## Small molecules in infusions of fully machine-fixed Gougunao green tea (Camellia sinensis), negative-ion LC-MS

Gougunao is a green tea from Jiangxi Province, China, made from the cultivar 'Gougunao No. 2' with two rounds of fixation and rolling. Fixation is the heating step that inactivates leaf enzymes such as polyphenol oxidase, which keeps green tea from oxidizing. In this workflow both fixation stages were done by machine. Infusions of the finished tea were freeze-dried, extracted with methanol–acetonitrile and profiled by reverse-phase LC-MS in negative-ion mode.

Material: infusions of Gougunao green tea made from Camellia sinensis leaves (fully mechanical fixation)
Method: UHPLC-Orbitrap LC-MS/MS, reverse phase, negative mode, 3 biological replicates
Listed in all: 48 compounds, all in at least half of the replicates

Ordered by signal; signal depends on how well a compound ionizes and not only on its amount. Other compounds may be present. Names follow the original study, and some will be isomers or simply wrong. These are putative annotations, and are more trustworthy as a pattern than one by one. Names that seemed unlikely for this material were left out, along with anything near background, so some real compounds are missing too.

1. Citric acid
2. Catechin
3. Gallic acid
4. 5-p-Coumaroylquinic acid
5. Phosphate
6. Theanine
7. Procyanidin B2
8. Succinic acid
9. Lactic acid
10. Kaempferol 3-O-rutinoside
11. Gluconic acid
12. Isovitexin
13. Galloyl-HHDP-glucose
14. Threonic acid
15. Malonic acid
16. Caffeoylquinic acid
17. Salicylic acid
18. Apigenin 6,8-di-C-hexoside
19. Galloylhexose
20. Procyanidin C1
21. Oxalic acid
22. Myricetin 3-galactoside
23. Schaftoside
24. Fumaric acid
25. UMP
26. Procyanidin B1
27. LPC 18:3
28. LPC 18:2
29. Ellagic acid
30. Guanosine
31. Flavonol O-Hex-dHex O-Hex
32. LPE 18:3
33. LPG 16:0
34. Phenylalanine
35. Glyceric acid
36. Glucose
37. LPE 16:0
38. Apigenin
39. Theaflavin
40. Xanthosine
41. 2-Oxoglutaric acid
42. Uridine
43. Theophylline
44. Inosine
45. LPE 18:2
46. 1,3,7-Trimethyluric acid
47. Pheophorbide A
48. Theaflavic acid

Organic acids such as citric, succinic and lactic acid sit near the top alongside catechin, gallic acid and the tea-specific amino acid theanine. Procyanidins, galloyl glucoses and flavone C-glycosides such as isovitexin and schaftoside reflect the polyphenol-rich chemistry of tea leaves. Intensities depend on how well each compound ionizes, so ranks are not a direct guide to relative amounts. The three replicates are separate processing runs from one homogeneous batch of fresh leaves, so they do not capture variation between leaf batches.